**Metabolites in colonic contents of mice fed ad libitum or fasted for 12 or 24 hours**

Male C57BL/6J mice either kept free access to chow or had food withdrawn for 12 or 24 hours, with water always available. Colonic contents were then collected and profiled by untargeted LC-MS/MS. Without food, the gut gradually empties of diet-derived material, and its contents come increasingly from host secretions, shed cells and the microbiota.

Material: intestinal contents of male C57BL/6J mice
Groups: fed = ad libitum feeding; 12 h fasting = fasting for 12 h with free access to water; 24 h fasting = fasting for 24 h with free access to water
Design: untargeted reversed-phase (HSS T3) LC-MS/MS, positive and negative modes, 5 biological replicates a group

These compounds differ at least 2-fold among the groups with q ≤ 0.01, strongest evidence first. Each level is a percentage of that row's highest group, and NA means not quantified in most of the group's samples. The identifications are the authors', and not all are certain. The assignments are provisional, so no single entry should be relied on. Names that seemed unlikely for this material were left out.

name	fed	12 h fasting	24 h fasting
Aspartic acid	18	6	100
Malic acid	23	7	100
MG 18:1	100	80	8
PE 18:2_18:2	8	36	100
Val-Val	100	64	10
Xanthurenic acid	100	77	7
Pro-Pro	11	13	100
Leu-Met	98	100	10
Lys-Ile	93	100	13
Ala-Leu	82	100	13
Glyceric acid	41	14	100
Maltose	100	39	15
Leu-Leu	100	71	15
Arg-Ile	100	52	12
3-Hydroxybutyric acid	37	16	100
LPA 18:1	100	14	37
Val-Leu	100	88	18
Deoxyinosine	100	100	21
N-Acetylaspartic acid	77	20	100
Deoxyuridine	65	100	16
9-HODE	100	51	24
Ile-Leu	100	64	16
Val-Phe	100	99	29
LPA 16:0	100	21	56
Thr-Ile	100	81	26
Gly-Ile	100	74	27
Ser-Ile	100	76	26
Met-Val	100	96	27
9-OxoODE	100	45	26
Biotin	84	100	25
Nicotinic acid	100	50	28
Ile-Trp	100	82	32
Ribose	100	37	38
Lys-Val	90	100	29
Gluconic acid	100	31	38
Glucose	100	31	42
Val-Trp	100	83	30
Thr-Phe	86	100	33
Ile-Gln	100	94	34

Diet-linked compounds such as maltose and several dipeptides (Val-Val, Leu-Leu, Arg-Ile) are highest in fed mice. Others, such as Leu-Met, Lys-Ile and Ala-Leu, stay near fed levels at 12 hours and fall only by 24 hours. Aspartic acid, malic acid, 3-hydroxybutyric acid, Pro-Pro and PE 18:2_18:2 peak after 24 hours of fasting, which may partly reflect a shift in what the contents are made of rather than in metabolism alone.